== Metabolites in dorsal skin of nude mice after topical ethanol ==

About 100 mg of dorsal skin was taken from nude mice four hours after ethanol alone was applied to it. These animals are vehicle controls in a study of resveratrol absorbed through the skin. The tissue was homogenized in aqueous methanol and analysed by hydrophilic-interaction LC-MS in negative ion mode.

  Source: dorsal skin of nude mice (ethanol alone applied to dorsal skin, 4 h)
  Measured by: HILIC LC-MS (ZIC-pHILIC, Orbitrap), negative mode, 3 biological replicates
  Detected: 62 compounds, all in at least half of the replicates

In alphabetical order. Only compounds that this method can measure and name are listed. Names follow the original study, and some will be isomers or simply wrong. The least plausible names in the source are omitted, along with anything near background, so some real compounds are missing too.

2-Oxoglutaric acid; 6-Phosphogluconic acid; Adenine; Arginine; Argininosuccinic acid; Asparagine; Aspartic acid; ATP; CAR 2:0; CAR 4:0: found in 2 of 3; CDP-choline.
Citramalic acid; Citric acid; Citrulline; Creatine; Creatinine; CTP; Ergothioneine; Fructose 1,6-bisphosphate; Gluconic acid; Glutamic acid; Glutamine.
Glutaric acid; Glutathione disulfide; Glyceric acid: found in 2 of 3; Glycerol 2-phosphate; Glycerophosphocholine; GTP; Guanosine; Histidine; Hypoxanthine; IMP; Indoxyl sulfate.
Inosine; Kynurenine; Lysine; Malic acid; Methionine; Methylhistidine: found in 2 of 3; N-Acetylornithine; NAD+; NADH: found in 2 of 3; NADP+: found in 2 of 3; Nicotinamide.
Ornithine; Pantothenic acid; Phenylalanine; Phosphocreatine; Phosphoglyceric acid; Proline; S-Adenosylhomocysteine; Sedoheptulose 7-phosphate; Serine; Succinic acid; Taurine.
Threonine; Tryptophan; Tyrosine; UDP-glucose; Uric acid; Uridine; UTP.

Creatine and phosphocreatine are present, which may partly reflect the thin muscle layer that lies under mouse skin. Amino acids such as serine and citrulline, typical of the skin's free amino acid pool, are also detected.